**DG 28:0**

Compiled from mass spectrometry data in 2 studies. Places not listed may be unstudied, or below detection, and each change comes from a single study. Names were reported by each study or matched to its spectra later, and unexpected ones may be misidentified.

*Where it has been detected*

- breast milk (Homo sapiens) | 1 study

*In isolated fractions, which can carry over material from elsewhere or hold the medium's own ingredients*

- abdomen, cuticle surface (Drosophila melanogaster) | 1 study
- adult, cuticle surface (Drosophila melanogaster) | 1 study